## Plasma metabolites at acute graft-versus-host disease onset compared with healthy sibling stem cell donors

Adults with acute graft-versus-host disease after an allogeneic stem cell transplant from an HLA-identical sibling were sampled at symptom onset, before corticosteroids, and compared with healthy sibling donors sampled before stem cell collection. Transplant recipients receive conditioning chemotherapy, antibiotics and other supportive drugs, and acute graft-versus-host disease often damages the intestine, altering both diet and the gut microbiota.

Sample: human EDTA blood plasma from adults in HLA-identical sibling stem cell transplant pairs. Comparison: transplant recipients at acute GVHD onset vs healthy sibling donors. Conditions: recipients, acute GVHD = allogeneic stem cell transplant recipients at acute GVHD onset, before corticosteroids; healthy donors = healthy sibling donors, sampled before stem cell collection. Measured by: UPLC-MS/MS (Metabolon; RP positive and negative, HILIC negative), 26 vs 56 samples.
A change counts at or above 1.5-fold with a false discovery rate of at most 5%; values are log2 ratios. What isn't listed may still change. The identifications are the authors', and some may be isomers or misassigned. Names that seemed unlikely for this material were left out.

Of 763 compounds tested, 104 were higher and 102 lower in “recipients, acute GVHD” than in “healthy donors”.

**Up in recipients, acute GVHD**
molecule	log2_ratio	same_direction_in
Sulfamethoxazole	+8.0	14/14
Ursodeoxycholic acid sulfate	+5.1	15/15
Acetaminophen sulfate	+3.8	12/14
Tauroursodeoxycholic acid	+2.5	16/21
Glycoursodeoxycholic acid	+2.4	18/25
2-Aminooctanoic acid	+2.2	26/26
Methyl 4-hydroxybenzoate sulfate	+2.1	17/23
N-Acetyl-2-aminooctanoic acid	+2.1	24/26
MG 22:6	+1.8	16/17
MG 16:1	+1.8	17/18
MG 18:2	+1.8	23/25
5alpha-Androstane-3alpha,17alpha-diol disulfate	+1.8	11/13
Glycochenodeoxycholic acid sulfate	+1.7	26/26
Galactosylhydroxylysine	+1.7	26/26
2-Hydroxyoctanoic acid	+1.7	26/26
CAR 8:0;DC	+1.6	23/25
4-Pyridoxic acid	+1.6	19/26
DG 18:2_22:6	+1.6	24/26
Quinolinic acid	+1.6	24/26
PE 16:0_22:6	+1.5	26/26
Glycochenodeoxycholic acid glucuronide	+1.5	22/26
MG 18:1	+1.4	16/16
Hydantoin-5-propionic acid	+1.4	22/26
Cer 18:0;O2/18:0	+1.4	21/26
PE 18:0_22:6	+1.3	26/26
Taurochenodeoxycholic acid	+1.3	20/26
Maltose	+1.2	15/19
PE 18:1_22:6	+1.2	23/24
DG 18:1_20:4	+1.2	25/26
Glycocholic acid	+1.2	22/26
DG 18:1_18:1	+1.2	25/26
4-Hydroxyphenylacetylglutamine	+1.2	14/15
CAR 18:1;DC	+1.1	22/26
3-Methylglutarylcarnitine	+1.1	23/26
Methylguanidine	+1.1	20/23
Gulonic acid	+1.1	21/22
CAR 6:0;DC	+1.1	21/26
DG 18:2_20:4	+1.1	24/26
Palmitoleic acid	+1.1	20/26
Dihydroorotic acid	+1.1	20/26
DG 16:0_20:4	+1.1	23/26
DG 16:1_18:2	+1.0	26/26
Cer 18:1;O2/18:0	+1.0	24/26
3-Hydroxykynurenine	+1.0	14/15
Taurocholenate sulfate	+1.0	23/26
PE 16:0_18:1	+1.0	24/26
MG 20:4	+1.0	20/25
Sucrose	+1.0	17/21
Glucuronic acid	+1.0	26/26
PE 16:0_16:0	+1.0	25/26
EPA	+1.0	20/26
1-Methylinosine	+1.0	21/26
DG 16:0_18:1	+0.9	26/26
beta-Sitosterol	+0.9	19/26
Pro-Hyp	+0.9	25/26
DG 16:0_16:0	+0.9	20/26
DG 18:1_18:2	+0.9	26/26
Methionine sulfone	+0.9	24/26
Cytidine	+0.9	21/22
5-Hydroxylysine	+0.9	25/26
DG 18:2_18:2	+0.9	23/26
N4-Acetylcytidine	+0.9	23/26
3-Methoxytyrosine	+0.9	25/26
3-Methoxytyramine sulfate	+0.8	23/25
MG 14:0	+0.8	10/13
PE 16:0_20:4	+0.8	25/26
Cer 35:1;O2	+0.8	21/24
SM 36:0;O2	+0.8	21/26
CAR 18:0;DC	+0.8	21/26
beta-Citrylglutamic acid	+0.8	25/26
LPG 16:0	+0.8	23/23
FA 16:2	+0.8	21/26
DG 18:1_18:3	+0.8	21/25
6-Oxopiperidine-2-carboxylic acid	+0.7	25/26
3-Hydroxybutyrylcarnitine	+0.7	15/20
CAR 16:1	+0.7	22/26
DG 16:0_18:2	+0.7	22/25
N1-Acetylspermidine	+0.7	23/26
DG 14:0_18:1 or DG 16:0_16:1	+0.7	22/26
Glycerol	+0.7	21/26
Sphinganine	+0.7	24/26
1-Methyl-4-imidazoleacetic acid	+0.7	23/26
N-Acetylneuraminic acid	+0.7	23/26
DG 34:3	+0.7	19/23
N-Methylalanine	+0.7	17/21
DG 16:1_20:4	+0.7	19/26
Xylose	+0.7	21/25
Cer 18:2;O2/18:0	+0.7	24/26
PE 18:1_20:4	+0.7	25/26
FA 17:1	+0.7	20/26
Arachidonic acid	+0.7	21/26
FA 18:3	+0.7	20/26
Vanillactic acid	+0.7	21/22
N-Oleoyl taurine	+0.6	16/20
Hexadecanedioic acid	+0.6	19/26
DG 32:1	+0.6	20/26
Mannose	+0.6	21/26
C-Glycosyltryptophan	+0.6	25/26
MG 16:0	+0.6	23/26
N2,N2-Dimethylguanosine	+0.6	25/26
Hydroxyasparagine	+0.6	25/26
DG 18:2_18:3	+0.6	23/26
SM 38:3;O2	+0.6	25/26
Docosahexaenoic acid	+0.6	19/26

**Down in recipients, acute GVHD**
compound	log2_ratio	same_direction_in
p-Cresol sulfate	-5.7	21/25
Piperine	-4.0	13/14
4-Methylcatechol sulfate	-3.6	15/16
Catechol sulfate	-3.4	20/22
Theobromine	-3.2	23/24
Cinnamoylglycine	-3.0	10/11
2-Aminophenol sulfate	-2.6	16/19
7-Methylxanthine	-2.6	20/22
4-Ethylphenyl sulfate	-2.5	18/19
Trigonelline	-2.5	19/26
Hippuric acid	-2.4	24/26
Phenol sulfate	-2.4	20/26
Hydrocinnamic acid	-2.3	3/3
Carotene diol	-2.3	26/26
gamma-Glu-Cit	-2.3	25/25
Sulfolithocholylglycine	-2.2	20/25
Hypaphorine	-2.2	25/26
4-Vinylphenol sulfate	-2.1	15/18
PE P-16:0/18:2	-2.0	25/26
PE P-18:0/18:2	-2.0	25/26
Guaiacol sulfate	-2.0	13/16
Piperine metabolite C16H19NO3 sulfate	-1.9	5/6
Caffeine	-1.9	18/22
3-Methylxanthine	-1.9	18/19
N-Methylproline	-1.9	20/26
Homostachydrine	-1.9	23/25
Epiandrosterone sulfate	-1.9	21/26
Umbelliferone sulfate	-1.8	7/7
Quinic acid	-1.8	16/22
beta-Cryptoxanthin	-1.7	25/26
Paraxanthine	-1.7	17/19
5alpha-Pregnan-3beta,20alpha-diol sulfate	-1.7	18/18
Taurolithocholic acid 3-sulfate	-1.6	14/19
N5-Acetylornithine	-1.6	21/26
Cotinine	-1.6	13/14
Theophylline	-1.5	17/20
5-Acetylamino-6-formylamino-3-methyluracil	-1.5	11/13
Thymol sulfate	-1.5	12/16
Deoxycholic acid	-1.5	18/22
Homoarginine	-1.5	24/26
PE P-18:0/20:4	-1.4	26/26
1-Methylxanthine	-1.4	16/16
Cysteine-glutathione disulfide	-1.4	24/26
CAR 5:0	-1.3	26/26
Alliin	-1.3	11/12
Dehydroepiandrosterone sulfate	-1.3	22/26
2-Oxoarginine	-1.2	24/26
PE P-16:0/20:4	-1.2	25/26
Indole-3-acetic acid	-1.2	22/26
Guanidoacetic acid	-1.2	25/26
HexCer 18:2;O2/23:0	-1.2	22/24
Androstenediol (3beta,17beta) monosulfate	-1.1	22/26
gamma-CEHC	-1.1	15/19
PC 18:2_18:2	-1.1	25/26
1,7-Dimethyluric acid	-1.1	16/20
5-Acetylamino-6-amino-3-methyluracil	-1.0	15/18
PC 18:2_20:4	-1.0	23/24
3-Carboxy-4-methyl-5-pentyl-2-furanpropionic acid	-1.0	21/26
Citrulline	-1.0	25/26
Linoleoylcholine	-1.0	19/26
4-Guanidinobutanoic acid	-1.0	20/24
2-Hydroxydecanoic acid	-1.0	22/25
Pro-Gly	-1.0	12/14
Phenylacetylcarnitine	-1.0	15/19
Arginine	-1.0	24/26
Isovaleric acid	-0.9	25/26
Androstenediol (3alpha,17alpha) monosulfate	-0.9	17/19
Pipecolic acid	-0.9	21/26
PE P-18:0/18:1	-0.9	23/25
gamma-Glu-Met	-0.9	23/26
PC 14:0_20:4	-0.9	20/26
PC 18:2_18:3	-0.9	21/26
5-Bromotryptophan	-0.9	23/25
2-Piperidone	-0.9	19/26
PC P-16:0/18:2	-0.9	26/26
3,7-Dimethyluric acid	-0.9	6/7
2-Hydroxyphytanic acid	-0.9	24/26
Docosanedioic acid	-0.8	22/23
1,5-Anhydroglucitol	-0.8	26/26
HexCer 18:1;O2/24:1;OH	-0.8	19/25
PE P-16:0/18:1	-0.8	24/26
3beta-Hydroxy-5-cholestenoic acid	-0.8	21/26
Oxalic acid	-0.8	23/26
Androsterone glucuronide	-0.8	17/22
Eicosanedioic acid	-0.8	22/26
2-Hydroxy-3-methylpentanoic acid	-0.8	22/26
Indoxyl sulfate	-0.8	13/18
Arachidonoylcholine	-0.7	19/26
gamma-Glu-Gln	-0.7	22/26
2,3-Dihydroxyisovaleric acid	-0.7	16/20
Threonic acid	-0.7	22/26
4-Allylphenol sulfate	-0.7	15/21
PC P-16:0/20:4	-0.7	25/26
LPE P-18:0	-0.7	24/26
5-Hydroxyhexanoic acid	-0.7	10/11
1-Pyrroline-5-carboxylic acid	-0.7	21/26
HexCer 18:2;O2/22:0	-0.6	24/26
LPC 18:3	-0.6	20/26
LPE P-18:1	-0.6	24/26
Tiglylcarnitine	-0.6	21/25
Pregnenediol sulfate	-0.6	23/26
CAR 3:0	-0.6	23/26

Drugs and their metabolites lead the increases: sulfamethoxazole, acetaminophen sulfate, a paraben sulfate (parabens are preservatives in medicines, cosmetics and foods), and ursodeoxycholic acid conjugates from ursodiol treatment. The strongest decreases are microbial aromatic metabolites such as p-cresol sulfate, catechol sulfates and hippuric acid, diet-derived compounds such as piperine, theobromine and trigonelline, and plasmalogens. Many of these differences reflect treatment, reduced food intake and antibiotic-altered microbiota rather than the immune reaction alone.